## Negative-mode metabolites of dairy cow rumen fluid

Rumen fluid was drawn from dairy cows through the mouth with a stomach-tube sampler after the morning feed, and small molecules were profiled by reverse-phase liquid chromatography–mass spectrometry in negative ion mode. The cows made up a feeding trial of a rumen additive called M12, and samples from all diet groups are pooled here. The rumen is a fermentation chamber in which a dense microbial community breaks down plant feed, so most of what is detected comes from microbes and from digested feed, not from the cow's own tissues.

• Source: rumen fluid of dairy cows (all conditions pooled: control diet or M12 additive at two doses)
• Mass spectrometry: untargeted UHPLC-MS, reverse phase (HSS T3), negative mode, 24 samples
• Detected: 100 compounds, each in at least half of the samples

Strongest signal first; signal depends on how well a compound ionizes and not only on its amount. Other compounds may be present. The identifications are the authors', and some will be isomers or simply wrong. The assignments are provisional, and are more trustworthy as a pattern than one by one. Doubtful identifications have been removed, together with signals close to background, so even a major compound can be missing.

| rank | metabolite |
| --- | --- |
| 1 | LPG 16:0 |
| 2 | Azelaic acid |
| 3 | LPE 18:1 |
| 4 | LPE 18:2 |
| 5 | LPE 16:0 |
| 6 | Enterolactone |
| 7 | Inosine |
| 8 | Pantothenic acid |
| 9 | Xanthine |
| 10 | LPE 15:0 |
| 11 | Deoxyinosine |
| 12 | Uridine |
| 13 | LPC 18:2 |
| 14 | Adipic acid |
| 15 | Guanosine |
| 16 | AMP |
| 17 | 3-(3-Hydroxyphenyl)propanoic acid |
| 18 | Methylmalonic acid |
| 19 | LPC 16:0 |
| 20 | UMP |
| 21 | Succinic acid |
| 22 | LPE 17:0 |
| 23 | Phenylalanine |
| 24 | Genistein |
| 25 | LPE 18:0 |
| 26 | LPI 18:2 |
| 27 | Pheophorbide A |
| 28 | 9-HODE |
| 29 | LPE 16:1 |
| 30 | Glucose |
| 31 | GMP |
| 32 | dAMP |
| 33 | Phenylpyruvic acid |
| 34 | 4-Hydroxyphenylacetic acid |
| 35 | 3-Hydroxyphenylacetic acid |
| 36 | 3-Hydroxy-3-methylglutaric acid |
| 37 | LPE 18:3 |
| 38 | Adenosine |
| 39 | Xanthosine |
| 40 | 2-Hydroxyisocaproic acid |
| 41 | Ile-Asp |
| 42 | 2-Hydroxyglutaric acid |
| 43 | Deoxyuridine |
| 44 | N-Acetylglutamic acid |
| 45 | LPC 18:3 |
| 46 | Nicotinic acid |
| 47 | N-Acetylleucine |
| 48 | 4-Hydroxyphenyllactic acid |
| 49 | Tryptophan |
| 50 | Mevalonic acid |
| 51 | Glutamic acid |
| 52 | Trp-Gln |
| 53 | Glu-Ile |
| 54 | Malic acid |
| 55 | 3-Methyl-2-oxovaleric acid |
| 56 | Ketoleucine |
| 57 | Glu-Tyr |
| 58 | Gly-Leu |
| 59 | Homovanillic acid |
| 60 | Asp-Phe |
| 61 | N-Acetylalanine |
| 62 | N-Acetylvaline |
| 63 | Dihydrocaffeic acid |
| 64 | Gln-Val |
| 65 | Ferulic acid |
| 66 | Asn-Phe |
| 67 | Asp-Ile |
| 68 | Ala-Val |
| 69 | Pyroglutamic acid |
| 70 | Vanillic acid |
| 71 | Asn-Ile |
| 72 | Val-Asn |
| 73 | Uric acid |
| 74 | Leu-Glu |
| 75 | Ser-Ile |
| 76 | Glu-Pro |
| 77 | Quinic acid |
| 78 | 2-Oxoadipic acid |
| 79 | Aspartic acid |
| 80 | p-Cresol sulfate |
| 81 | Met-Glu |
| 82 | Thr-Ile |
| 83 | Leu-Thr |
| 84 | Ala-Ile |
| 85 | Ile-Ser |
| 86 | Val-Glu |
| 87 | Acetylglycine |
| 88 | Glu-Ala |
| 89 | Thr-Leu |
| 90 | Pyridoxal |
| 91 | Asn-Val |
| 92 | Gly-Val |
| 93 | Pyridoxine |
| 94 | Ile-Trp |
| 95 | Enterodiol |
| 96 | Orotic acid |
| 97 | Ser-Val |
| 98 | Gly-Pro |
| 99 | Imidazolepropionic acid |
| 100 | Phenol sulfate |

Lysophospholipids, especially lysophosphatidylglycerol and lysophosphatidylethanolamine species, lead the list, which fits membrane turnover in a bacteria-rich fluid, together with purine and pyrimidine nucleosides and bases such as inosine, xanthine and uridine. Plant-derived compounds and their microbial products are prominent: enterolactone and enterodiol from lignans, genistein from legume isoflavones, pheophorbide A from chlorophyll breakdown, and hydroxylated phenylpropanoic and phenylacetic acids. Samples taken by the oral route can carry some saliva.